## Metabolites in fasting whole blood of non-frail elderly people (negative-mode HILIC LC-MS)

Venous whole blood was drawn in the morning after an overnight fast from elderly hospital patients classed as non-frail on the Edmonton Frail Scale. Samples were quenched in cold methanol, filtered to remove proteins, and profiled by untargeted hydrophilic-interaction LC-MS in negative ion mode. Because whole blood was used, the profile includes compounds held inside red blood cells as well as those circulating in plasma.

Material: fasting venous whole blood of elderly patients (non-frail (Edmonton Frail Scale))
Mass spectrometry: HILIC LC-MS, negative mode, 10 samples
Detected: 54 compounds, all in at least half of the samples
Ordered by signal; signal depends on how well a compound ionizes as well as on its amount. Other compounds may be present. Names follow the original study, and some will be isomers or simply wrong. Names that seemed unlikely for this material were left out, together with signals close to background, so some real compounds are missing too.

Rank	Molecule
1	Uric acid
2	Glucose
3	Glutamine
4	Fructose 1,6-bisphosphate
5	Gluconic acid
6	Leucine
7	GTP
8	Indoxyl sulfate
9	Lysine
10	UDP-glucose
11	1,5-Anhydroglucitol
12	UMP
13	Isoleucine
14	Ketoleucine
15	Creatine
16	Creatinine
17	Glucose 6-phosphate
18	UDP-N-acetylglucosamine
19	Ornithine
20	myo-Inositol
21	Valine
22	Citric acid
23	2-Phosphoglyceric acid
24	GDP-glucose
25	Diphosphoglyceric acid
26	Chenodeoxycholic acid
27	Glycerol 3-phosphate
28	2-Hydroxybutyric acid
29	3-Hydroxybutyric acid
30	Fructose 6-phosphate
31	GDP
32	Malic acid
33	Uridine
34	3-Methyl-2-oxobutanoic acid
35	IMP
36	Xanthine
37	Sedoheptulose 7-phosphate
38	2-Aminobutyric acid
39	Pentose phosphate
40	2-Oxoglutaric acid
41	6-Phosphogluconic acid
42	UTP
43	Glycochenodeoxycholic acid
44	Succinic acid
45	CTP
46	Phosphocreatine
47	Phosphoenolpyruvic acid
48	UDP-glucuronic acid
49	CDP-ethanolamine
50	GMP
51	UDP
52	N-Acetylaspartic acid
53	Quinolinic acid
54	2-Oxobutanoic acid

Uric acid, glucose and glutamine lead the list, alongside the branched-chain amino acids leucine and isoleucine and the glucose analogue 1,5-anhydroglucitol. Nucleotides and sugar nucleotides such as GTP, UMP and UDP-glucose rank high, together with glycolytic intermediates like fructose 1,6-bisphosphate. These largely reflect the red-cell content of whole blood. Indoxyl sulfate, a gut-microbial product of tryptophan, is also prominent.